Title: 9,10-EpOME

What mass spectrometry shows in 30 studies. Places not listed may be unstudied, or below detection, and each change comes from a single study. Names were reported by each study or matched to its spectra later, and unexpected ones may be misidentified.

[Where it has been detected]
* blood serum (Mus musculus)  7 studies
* blood plasma (Homo sapiens)  2 studies
* blood serum (Homo sapiens)  2 studies
* blood plasma (Mus musculus)  2 studies
* leaf (Avena sativa)  1 study
* blood serum (Bos taurus)  1 study
* HD11 cells (Gallus gallus)  1 study
* feces (Homo sapiens)  1 study
* feces (Mus musculus)  1 study
* oral squamous cell carcinoma (Mus musculus)  1 study
* colon contents (Mus musculus)  1 study
* liver (Mus musculus)  1 study
* skin wound (Mus musculus)  1 study
* skin (Mus musculus)  1 study
* bronchoalveolar lavage fluid (Mus musculus)  1 study
* bronchoalveolar lavage fluid (Mus musculus with Influenza A virus)  1 study
* blood serum (Mus musculus with Babesia microti)  1 study
* developing grain (Oryza sativa)  1 study
* leaf (Oryza sativa)  1 study
* leaf sheath (Oryza sativa)  1 study
* blood serum (Ovis aries)  1 study
* blood plasma (Rattus norvegicus)  1 study
* feces (Sus scrofa)  1 study

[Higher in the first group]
* 72 h of CRRT vs start of CRRT, in survivors — blood plasma of patients with sepsis-associated acute kidney injury receiving continuous renal replacement therapy — 3.1-fold (n=21)
* influenza PR8 infection, 200 PFU (day 7) vs mock — bronchoalveolar lavage fluid of C57BL/6 mice — 4.9-fold (n=10)
* influenza PR8 infection (6 days) vs mock (PBS, 19 days) — bronchoalveolar lavage fluid of C57BL/6 mice — 110-fold (n=4)
* influenza PR8 infection (9 days) vs mock (PBS, 19 days) — bronchoalveolar lavage fluid of C57BL/6 mice — 86-fold (n=4)
* influenza PR8 infection (11 days) vs mock (PBS, 19 days) — bronchoalveolar lavage fluid of C57BL/6 mice — 4.2-fold (n=4)
* influenza PR8 infection (13 days) vs mock (PBS, 19 days) — bronchoalveolar lavage fluid of C57BL/6 mice — 4.4-fold (n=3)
* influenza PR8 infection (day 6) vs PBS mock — bronchoalveolar lavage fluid of C57BL/6 mice — 9-fold (n=5)
* influenza PR8 infection (day 9) vs PBS mock — bronchoalveolar lavage fluid of C57BL/6 mice — 20-fold (n=5)
* influenza X31 day 5 vs mock (PBS, day 13) — bronchoalveolar lavage fluid of C57BL/6 mice — 2-fold (n=4)
* influenza X31 day 7 vs mock (PBS, day 13) — bronchoalveolar lavage fluid of C57BL/6 mice — 2.3-fold (n=4)
* influenza PR8 day 6 vs mock (PBS, day 13) — bronchoalveolar lavage fluid of C57BL/6 mice — 6.3-fold (n=4)
* influenza PR8 day 9 vs mock (PBS, day 13) — bronchoalveolar lavage fluid of C57BL/6 mice — 10-fold (n=4)
* OsPep3 (10 µM, 24 h) vs mock, in wild type — leaf sheaths of 1-month-old Oryza sativa japonica cv. Zhonghua 11 plants — 2.2-fold (n=5)

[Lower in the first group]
* non-survivors vs survivors, after 72 h of CRRT — blood plasma of patients with sepsis-associated acute kidney injury receiving continuous renal replacement therapy — 8.3-fold (n=22)
* high-fat diet (NAFLD) vs standard chow, 12 weeks — blood serum of male C57BL/6 mice — 1.9-fold (n=9)
* influenza X31 day 10 vs mock (PBS, day 13) — bronchoalveolar lavage fluid of C57BL/6 mice — 3.3-fold (n=4)
* influenza PR8 day 13 vs mock (PBS), both at day 13 — bronchoalveolar lavage fluid of C57BL/6 mice — 2.6-fold (n=4)
* elevated temperature vs ambient, inferior spikelets at 30 days after flowering — dehulled developing grains from inferior spikelets of field-grown rice — 1.8-fold (n=6)